Metabolites detected in Komagataella phaffii cells producing β-lactoglobulin (HILIC, negative ion mode)

Komagataella phaffii (formerly Pichia pastoris) is a methylotrophic yeast widely used to secrete recombinant proteins. Here, strains engineered to produce bovine or feline β-lactoglobulin, the main whey protein of cow's milk, were grown in 5-L bioreactors fed glucose or ethanol instead of methanol. Cells were sampled at an early and a late stage of fermentation. Their intracellular metabolites were extracted cold and profiled by hydrophilic-interaction LC-MS/MS in negative ion mode.

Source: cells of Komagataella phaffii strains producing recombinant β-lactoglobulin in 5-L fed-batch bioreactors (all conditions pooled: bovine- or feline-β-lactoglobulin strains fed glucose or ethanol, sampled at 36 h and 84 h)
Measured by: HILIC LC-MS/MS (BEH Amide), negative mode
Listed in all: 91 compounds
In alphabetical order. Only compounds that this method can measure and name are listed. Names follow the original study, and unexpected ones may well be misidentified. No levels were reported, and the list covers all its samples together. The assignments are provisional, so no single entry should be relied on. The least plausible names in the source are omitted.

2'-Deoxyinosine 5'-monophosphate; 2,3-Dihydroxyisovaleric acid; 2-Aminoadipic acid; 2-Hydroxy-3-methylbutyric acid; 2-Isopropylfumaric acid; 2-Methylcitric acid; 2-Oxoadipic acid; 2-Oxoglutaric acid; 3-Isopropylmalic acid; 3-Methyl-2-oxobutanoic acid; 3-Methyl-2-oxovaleric acid; 3-Phosphoglyceric acid; 4-Aminobenzoic acid; 4-Hydroxybenzoic acid; 5'-Methylthioadenosine; 6-Phosphogluconic acid; Acetyl-CoA; Adenylosuccinic acid; ADP-ribose; Ala-Asp; Ala-Glu; Allantoin; Anthranilic acid; Arabitol.
Argininosuccinic acid; ATP; CDP; CDP-choline; Citrulline; Dihydroorotic acid; Dihydroxyacetone phosphate; FAD; Fructose 1,6-bisphosphate; Fructose 6-phosphate; Fumaric acid; gamma-Glu-Val; GDP; GDP-mannose; Gluconic acid; Glucose; Glucose 6-phosphate; Glutathione disulfide; Glyceric acid; Glycerophosphoric acid; Homocitric acid; IMP; Kynurenine; Lactic acid.
LPA 16:0; myo-Inositol; Myristic acid; N-Acetylglucosamine 1-phosphate; N-Acetylglutamic acid; N2-Acetylornithine; NADH; NADP+; Nicotinic acid; Oleic acid; Orotic acid; PA 16:0_18:1; PA 16:0_18:2; PA 18:1_18:1; Palmitoleic acid; Pantoic acid; Pantothenic acid; PE 16:0_16:1; PE 16:1_16:1; PE-NMe 18:1/18:1; PG 16:0_18:1; PG 16:0_18:2; PG 18:1_18:1; PG 18:2_18:2.
PI 16:0_18:1; PI 18:1_18:1; PS 18:0_18:1; Pseudouridine; Pyridoxal; Pyroglutamic acid; Pyruvic acid; Ribose; Ribulose 5-phosphate; Saccharopine; Trehalose 6-phosphate; Tryptophol; Tyrosol; UDP; UDP-glucose; UDP-N-acetylglucosamine; Uracil; UTP; Xanthine.

The list is a catalogue of names without amounts. Several intermediates of the fungal α-aminoadipate route to lysine appear: homocitric acid, 2-oxoadipic acid, 2-aminoadipic acid and saccharopine. So do intermediates of branched-chain amino acid synthesis (2,3-dihydroxyisovaleric acid, 3-methyl-2-oxobutanoic acid, 3-isopropylmalic acid) and the sugar phosphates of glycolysis and the pentose phosphate pathway, alongside the yeast fusel alcohols tyrosol and tryptophol.